Phospholipids of synaptic junctions from the brains of standard-housed mice

Synaptic junctions were isolated by subcellular fractionation from the brains of C57BL/6J mice kept in standard housing. These mice are the reference group for a study of environmental enrichment, in which housing with more space, objects and social contact alters synaptic connectivity. Lipids were extracted and glycerophospholipids measured by direct-infusion mass spectrometry in negative ion mode.

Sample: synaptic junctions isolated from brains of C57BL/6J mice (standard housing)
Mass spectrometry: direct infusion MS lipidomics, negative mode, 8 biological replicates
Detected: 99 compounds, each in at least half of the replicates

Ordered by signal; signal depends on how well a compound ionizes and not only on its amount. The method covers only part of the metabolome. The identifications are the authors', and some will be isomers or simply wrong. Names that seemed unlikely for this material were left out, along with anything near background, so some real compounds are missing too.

PC 16:0_16:0
PE 18:0_22:6
PC 16:0_18:1
PE 16:0_22:6
PE O-18:1/22:6
PS 18:0_22:6
PE O-16:1/22:6
PI 18:0_20:4
PC 18:0_20:4
PC 16:0_20:4
PE 18:1_18:1
PE O-18:1/20:4
PG 16:0_18:1
PE 18:1_20:4
PC 18:0_18:1
PE 16:0_18:0
PS 18:1_18:1
PG 18:1_18:1
PE 16:0_18:1
PA 18:0_20:4
PE 18:0_18:1
PE 18:0_22:4
PG 16:0_20:4
PC 18:1_18:1
PC 16:0_22:6
PE O-16:1/20:4
PS 18:0_18:1
PG 18:1_20:4
PE O-18:1/22:4
PC 18:1_20:4
PS 18:0_22:4
PS 16:0_18:1
PE O-18:2/18:1
PG 16:1_18:0
PC 18:0_22:6
PS 18:0_20:4
PE 16:0_20:1
PC 18:0_18:2
PS 18:1_22:6
PI 18:1_20:4
PC 16:0_18:2
PI 16:0_20:4
PE O-16:0/20:4
LPE 18:0
PG 18:0_20:4
PE O-18:2/22:4
PA 18:1_20:3
PE O-16:1/18:1
PG 16:0_22:4
PA 16:0_18:1
PS 16:0_22:6
PE 16:0_16:0
PE 17:0_22:6
PC 18:1_22:6
LPE 18:1
PC O-18:1/16:0
PE O-18:1/16:0
PS 18:1_20:4
LPE 20:4
LPE 22:6
LPC 16:0
PG 16:0_16:0
PC 18:0_22:4
PE O-17:1/22:6
LPE 16:0
PS 16:0_20:4
PE 18:1_20:1
PC 16:1_18:1
PC 16:0_22:5
PC 18:0_20:2
PE 18:0_20:1
PA 16:0_20:4
PI 18:1_22:6
LPC 18:1
PG 18:0_22:6
PI 18:0_22:6
PS 16:1_18:1
LPE 22:4
LPC 18:0
PI 16:0_22:6
PE 20:1_22:6
PE O-20:1/22:6
PC 18:0_20:1
PI 20:3_20:4
PE 16:0_16:1
PC 18:1_20:1
PS 18:0_20:2
PS 20:0_22:6
PS 18:0_24:6
PS 22:1_22:6
PE O-16:1/16:0
PS 18:1_20:1
PI 18:2_20:4
PS 16:0_18:2
LPI 18:0
PI 16:0_16:0
PI 18:0_22:4
PA 16:1_18:1
LPE 18:2

Dipalmitoyl PC stands out at the top, followed by PE 18:0_22:6, PC 16:0_18:1 and PE 16:0_22:6. Docosahexaenoate (22:6) is characteristic of neuronal membranes. Plasmalogen PE with 22:6 or 20:4 is well represented. Several PG species are also detected.